Title: Tyramine

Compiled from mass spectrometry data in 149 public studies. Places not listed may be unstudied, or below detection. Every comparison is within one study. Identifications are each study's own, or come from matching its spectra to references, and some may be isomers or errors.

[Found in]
feces (Homo sapiens) — 30 studies
feces (Mus musculus) — 20 studies
rumen fluid (Bos taurus) — 5 studies
urine (Homo sapiens) — 5 studies
cecal contents (Mus musculus) — 5 studies
colon contents (Mus musculus) — 4 studies
cecal contents (Gallus gallus) — 3 studies
hindgut (Apis mellifera) — 2 studies
rectal contents (Bos taurus) — 2 studies
rumen fluid (Capra hircus) — 2 studies
cecal content (Rattus norvegicus) — 2 studies
feces (Rattus norvegicus) — 2 studies
feces (Sus scrofa) — 2 studies
leaf (Amaranthus caudatus) — 1 study
seed (Amaranthus caudatus) — 1 study
leaf (Amaranthus cruentus) — 1 study
seed (Amaranthus cruentus) — 1 study
leaf (Amaranthus hypochondriacus) — 1 study
seed (Amaranthus hypochondriacus) — 1 study
larva (Anisakis simplex) — 1 study
shoot (Arabidopsis thaliana) — 1 study
leaf (Arabidopsis thaliana) — 1 study
taproot (Beta vulgaris) — 1 study
midgut (Bombyx mori) — 1 study
whole larva (Bombyx mori) — 1 study
rumen fluid (Bos grunniens) — 1 study
feces (Bos taurus) — 1 study
jejunal contents (Bos taurus) — 1 study
rectal contents (Capra hircus) — 1 study
shoot apical meristem (Carica papaya) — 1 study
feces (Cervus elaphus) — 1 study
fruit pith (Citrus reticulata) — 1 study
root (Cucurbita pepo) — 1 study
intestinal contents (Cyprinus carpio) — 1 study
hindgut (Cyprinus carpio) — 1 study
hindgut (Cyprinus carpio with Aeromonas hydrophila) — 1 study
tuber (Dioscorea polystachya) — 1 study
bulbil (Dioscorea polystachya) — 1 study
carcass (Drosophila melanogaster) — 1 study
feces (Felis catus) — 1 study
tempeh (Glycine max with Rhizopus sp.) — 1 study
vaginal secretion (Homo sapiens) — 1 study
vagina (Homo sapiens) — 1 study
colostrum (Homo sapiens) — 1 study
saliva (Homo sapiens) — 1 study
nasal lavage fluid (Homo sapiens) — 1 study
oropharynx (Homo sapiens) — 1 study
shoot (Lotus burttii) — 1 study
shoot (Lotus uliginosus) — 1 study
bud (Lycium barbarum) — 1 study
forewing (Lycorma delicatula) — 1 study
leaf (Macleaya cordata) — 1 study
stem (Macleaya cordata) — 1 study
root (Macleaya cordata) — 1 study
seed (Medicago truncatula) — 1 study
feces (Mus musculus with Romboutsia ilealis) — 1 study
intestinal contents (Mus musculus) — 1 study
colonic contents (Mus musculus) — 1 study
gut contents (Mus musculus) — 1 study
root (Nicotiana tabacum) — 1 study
leaf (Nicotiana tabacum) — 1 study
flower (Oldenlandia corymbosa) — 1 study
fruit (Oldenlandia corymbosa) — 1 study
leaf (Oldenlandia corymbosa) — 1 study
root (Oldenlandia corymbosa) — 1 study
stem (Oldenlandia corymbosa) — 1 study
flower (Oldenlandia diffusa) — 1 study
fruit (Oldenlandia diffusa) — 1 study
leaf (Oldenlandia diffusa) — 1 study
root (Oldenlandia diffusa) — 1 study
stem (Oldenlandia diffusa) — 1 study
grain (Oryza sativa) — 1 study
rumen fluid (Ovis aries) — 1 study
colonic contents (Ovis aries) — 1 study
rumen contents (Ovis aries) — 1 study
rhizome (Paris forrestii) — 1 study
hepatopancreas (Penaeus vannamei) — 1 study
leaf (Piper sarmentosum) — 1 study
flower (Piper sarmentosum) — 1 study
fruit (Piper sarmentosum) — 1 study
root (Piper sarmentosum) — 1 study
stem (Piper sarmentosum) — 1 study
colon (Rattus norvegicus) — 1 study
urine (Rattus norvegicus) — 1 study
intestinal contents (Siniperca chuatsi) — 1 study
fruit (Solanum lycopersicum) — 1 study
tuber (Solanum tuberosum) — 1 study
leaf (Solanum tuberosum) — 1 study
cultured cells (Staphylococcus aureus) — 1 study
cecal content (Sus scrofa) — 1 study
larva (Thitarodes xiaojinensis with Ophiocordyceps sinensis) — 1 study
feces (Trachemys scripta elegans) — 1 study
leaf (Vitis vinifera) — 1 study
leaf (Zea mays) — 1 study
grassland soil (microbial community) — 1 study
hindgut (microbial community with Apis mellifera) — 1 study
fermented vegetable (microbial community with Brassica napus with Allium chrysanthum) — 1 study
stinky tofu brine (microbial community with Glycine max) — 1 study

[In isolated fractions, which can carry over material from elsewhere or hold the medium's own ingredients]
cultured cells, culture medium (Enterococcus faecium) — 2 studies
duodenum, mucus (Camelus bactrianus) — 1 study
cultured cells, culture medium (Enterococcus faecalis) — 1 study
cultured cells, culture medium (Lacticaseibacillus rhamnosus) — 1 study
root, root exudates (Musa acuminata) — 1 study
cultured cells, culture medium (Staphylococcus epidermidis) — 1 study

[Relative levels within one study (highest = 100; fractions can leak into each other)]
Camelus bactrianus: duodenum mucus 100, jejunum mucus 1, ileum mucus 1

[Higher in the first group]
human stool | post-cholecystectomy diarrhea vs healthy | 1.9x (n=17)
feces of mice | DSS-induced colitis vs healthy | 150x (n=9)
colonic feces of BALB/c recipient mice 14 days after allogeneic transplantation | acute GVHD (bone marrow plus T cells) vs bone marrow only transplant | 6.5x (n=6)
faeces of 8-week-old male C57BL/6 mice | antibiotic cocktail (3 days) vs untreated | 2.4x (n=38)
feces of adults | pulmonary tuberculosis with type 2 diabetes vs healthy | 11x (n=13)
Huang Suan fermented vegetable made from young rapeseed pods and Allium chrysanthum | fermentation day 5 vs day 0 | 37x (n=3)
Huang Suan fermented vegetable made from young rapeseed pods and Allium chrysanthum | fermentation day 10 vs day 0 | 61x (n=3)
Huang Suan fermented vegetable made from young rapeseed pods and Allium chrysanthum | fermentation day 15 vs day 0 | 47x (n=3)
Huang Suan fermented vegetable made from young rapeseed pods and Allium chrysanthum | fermentation day 20 vs day 0 | 53x (n=3)
mature unmilled grains of Asian rice (Oryza sativa) varieties | black rice varieties vs brown rice varieties | 5.9x (n=4)
mature unmilled grains of Asian rice (Oryza sativa) varieties | black rice varieties vs red rice varieties | 4.1x (n=24)
hindguts of gnotobiotic Apis mellifera carnica worker bees | colonized with full BeeCom vs microbiota-deprived | 6.3x (n=10)
Changsha stinky tofu fermentation brine | 15 days vs 0 days of fermentation | 6.4x (n=6)
Changsha stinky tofu fermentation brine | 30 days vs 0 days of fermentation | 4.6x (n=6)

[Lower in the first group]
bulbils of field-grown Tiegun yam (Dioscorea polystachya) | maturation stage (about 175-180 days) vs expansion stage (115 days) | 3.7x (n=6)
feces of mice | high-fat diet vs control diet | 8.3x (n=3)
feces of female C57BL/6J mice | antibiotic treatment vs untreated | 6.2x (n=8)
hepatopancreas of Pacific white shrimp (Penaeus vannamei) | hemocyanin RNAi knockdown vs EGFP dsRNA control | 25x (n=10)
hindguts of gnotobiotic Apis mellifera carnica worker bees | BeeCom lacking Snodgrassella vs full BeeCom | 7.2x (n=13)
leaves of field-grown Vitis vinifera 'Malvasia Fina' vines | esca scorched leaves vs healthy vines | 5.7x (n=6)
leaves of field-grown Vitis vinifera 'Malvasia Fina' vines | esca scorched vs chlorotic leaves | 5.9x (n=6)
mature rosette leaves of 35-day-old Arabidopsis thaliana Col-0 plants grown in short days | enolase (los2) mutant vs wild type | 1.8x (n=6)
roots of Cucurbita pepo cv. Xinhu 105 seedlings | 200 mM NaCl vs water (1 day) | 1.8x (n=3)
rumen fluid of male Hu lambs | L. salivarius KS1018 1.5 × 10^9 CFU/day (56 days) vs no probiotic | 3.8x (n=7)
Changsha stinky tofu fermentation brine | 45 days vs 0 days of fermentation | 2.3x (n=6)
taproots of greenhouse-grown sugarbeet (Beta vulgaris) plants | 120 d storage at 12 °C vs at harvest | 3.8x (n=6)
tubers of 'Tiegun' yam (Dioscorea polystachya) | 120 vs 90 days after planting | 2.8x (n=6)
tubers of 'Tiegun' yam (Dioscorea polystachya) | 150 vs 90 days after planting | 5.2x (n=6)
tubers of 'Tiegun' yam (Dioscorea polystachya) | 180 vs 90 days after planting | 13x (n=6)

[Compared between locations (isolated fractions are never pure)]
Oldenlandia corymbosa | flower vs leaf | 2.6x lower (n=6)
Oldenlandia diffusa | flower vs leaf | 7.5x higher (n=6)
Oldenlandia corymbosa | fruit vs flower | 1.9x higher (n=6)
Oldenlandia diffusa | fruit vs flower | 3.1x lower (n=6)
Camelus bactrianus mucus | ileal vs duodenal Peyer's patches | 290x lower (n=6)
Camelus bactrianus mucus | jejunal vs duodenal Peyer's patches | 200x lower (n=6)
Oldenlandia corymbosa | leaf vs root | 2.7x higher (n=6)
Oldenlandia diffusa | leaf vs root | 2.2x higher (n=6)
Oldenlandia diffusa | stem vs root | 4.1x higher (n=6)